Cer 34:2

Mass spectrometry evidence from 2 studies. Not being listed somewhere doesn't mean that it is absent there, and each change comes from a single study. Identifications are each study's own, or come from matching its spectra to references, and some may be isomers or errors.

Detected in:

neuroblastoma PDX-derived organoid cells (Homo sapiens)	1 study
ovary (Mytilus edulis)	1 study
testis (Mytilus edulis)	1 study

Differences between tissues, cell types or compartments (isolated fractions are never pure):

ovary vs testis, in Mytilus edulis: 3.4-fold higher (n=43)